Title: MGDG 34:5

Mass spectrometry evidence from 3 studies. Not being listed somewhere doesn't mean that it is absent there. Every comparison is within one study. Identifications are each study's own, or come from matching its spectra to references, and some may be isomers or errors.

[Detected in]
• seedling (Arabidopsis thaliana): 1 study
• cultured cells (Chaetoceros tenuissimus): 1 study
• leaf (Solanum lycopersicum): 1 study

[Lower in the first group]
• whole 11-day-old Arabidopsis thaliana seedlings grown on agar plates; 200 mM NaCl (24 h) vs no NaCl, wild type: 1.5× (n=5)